## LPC 22:4

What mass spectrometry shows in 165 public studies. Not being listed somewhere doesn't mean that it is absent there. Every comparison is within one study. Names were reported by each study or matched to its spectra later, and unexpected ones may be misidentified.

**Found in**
• blood serum (Homo sapiens)  22 studies
• blood plasma (Homo sapiens)  20 studies
• blood serum (Mus musculus)  20 studies
• liver (Mus musculus)  14 studies
• blood serum (Rattus norvegicus)  10 studies
• blood plasma (Mus musculus)  7 studies
• heart (Mus musculus)  5 studies
• blood plasma (Bos taurus)  3 studies
• colon (Mus musculus)  3 studies
• blood plasma (Gallus gallus)  2 studies
• hippocampus (Mus musculus)  2 studies
• brain (Mus musculus)  2 studies
• blood serum (Ovis aries)  2 studies
• blood plasma (Rattus norvegicus)  2 studies
• blood serum (Sus scrofa)  2 studies
• blood plasma (Sus scrofa)  2 studies
• intestinal contents (Acrossocheilus fasciatus)  1 study
• skin (Anas platyrhynchos)  1 study
• liver (Aquarana catesbeiana)  1 study
• liver (Bos grunniens)  1 study
• blood serum (Bos taurus)  1 study
• blood plasma (Canis lupus familiaris)  1 study
• liver (Capra hircus)  1 study
• uterus (Capra hircus)  1 study
• visceral mass (Corbicula fluminea)  1 study
• blood plasma (Gallus gallus with Mycoplasma synoviae)  1 study
• cecum (Gallus gallus)  1 study
• blood (Homo sapiens)  1 study
• colorectal tumor (Homo sapiens)  1 study
• seminal plasma (Homo sapiens)  1 study
• skeletal muscle (Homo sapiens)  1 study
• diabetic foot ulcer (Homo sapiens with Staphylococcus aureus)  1 study
• skin fibroblasts (Homo sapiens)  1 study
• blood plasma (Homo sapiens with Plasmodium falciparum)  1 study
• activated T cells (Homo sapiens)  1 study
• colorectum (Homo sapiens)  1 study
• OVCAR-8 cells (Homo sapiens)  1 study
• follicular fluid (Homo sapiens)  1 study
• anterior insular cortex (Macaca fascicularis)  1 study
• parietal cortex (Macaca fascicularis)  1 study
• primary visual cortex (Macaca fascicularis)  1 study
• colon (Macaca fascicularis)  1 study
• intestinal contents (Micropterus salmoides)  1 study
• duodenal contents (Mus musculus)  1 study
• jejunal contents (Mus musculus)  1 study
• ileal contents (Mus musculus)  1 study
• colon contents (Mus musculus)  1 study
• testis (Mus musculus)  1 study
• cecal contents (Mus musculus)  1 study
• oral squamous cell carcinoma (Mus musculus)  1 study
• gastrocnemius muscle (Mus musculus)  1 study
• MPC-5 cells (Mus musculus)  1 study
• heart left ventricle (Mus musculus)  1 study
• hepatocellular carcinoma (Mus musculus)  1 study
• skin wound (Mus musculus)  1 study
• skeletal muscle (Mus musculus)  1 study
• milk (Mus musculus)  1 study
• subcutaneous adipose tissue (Mus musculus)  1 study
• brown adipose tissue (Mus musculus)  1 study
• cerebral cortex (Mus musculus)  1 study
• longissimus dorsi muscle (Oryctolagus cuniculus)  1 study
• abdominal aorta (Oryctolagus cuniculus)  1 study
• longissimus dorsi muscle (Ovis aries)  1 study
• esophagus (Rattus norvegicus)  1 study
• liver (Rattus norvegicus)  1 study
• lung (Rattus norvegicus)  1 study
• myocardium (Rattus norvegicus)  1 study
• hippocampus (Rattus norvegicus)  1 study
• liver (Silurus meridionalis)  1 study
• ileum (Sus scrofa)  1 study

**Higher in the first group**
• abdominal aorta of New Zealand white rabbits | balloon-injury atherosclerosis vs sham operation | 1.8-fold (n=6)
• blood plasma of adult humans | alcohol-induced ONFH stage III/IV vs healthy controls | 2-fold (n=13)
• blood serum of LPS-treated mice | high-fat diet vs normal diet, both with LPS | 2.4-fold (n=6)
• colon tissue of male C57BL/6 mice | DSS-induced colitis vs healthy control | 1.6-fold (n=6)
• duodenal contents of male C57BL/6 mice | 30% alcohol (8 weeks) vs no alcohol | 6.2-fold (n=6)
• heart of mice | nicotinamide riboside chow (8 weeks) vs control chow, Taz knockout | 1.9-fold (n=6)
• intestinal contents of largemouth bass (Micropterus salmoides) | high-fat diet vs control diet | 1.9-fold (n=6)
• liver of female mice fed a high-fat, high-fructose, cholesterol-rich diet | hepatocyte PGC-1α4 overexpression vs Alb-Cre control, females on MASLD diet | 1.8-fold (n=10)
• liver of male mice fed a high-fat, high-fructose, cholesterol-rich diet | hepatocyte PGC-1α4 overexpression vs Alb-Cre control, males on MASLD diet | 1.7-fold (n=11)

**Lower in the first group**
• blood plasma of 40-week-old rats | spontaneously hypertensive rats vs Wistar-Kyoto rats | 1.8-fold (n=6)
• blood plasma of male C57BL/6J mice | dietary ε-polylysine 300 mg/kg vs no ε-polylysine | 1.6-fold (n=10)
• blood plasma of male C57BL/6J mice | dietary ε-polylysine 600 mg/kg vs no ε-polylysine | 1.5-fold (n=10)
• blood plasma of male C57BL/6J mice | dietary ε-polylysine 1200 mg/kg vs no ε-polylysine | 1.7-fold (n=10)
• serum of male C57BL/6 mice | intratracheal LPS (8 h) vs saline | 3.2-fold (n=5)
• serum of Sprague-Dawley rats | forced-swimming fatigue vs normal control | 2.1-fold (n=3)
• heart of mice | Taz knockout vs wild type, both on control chow | 18-fold (n=6)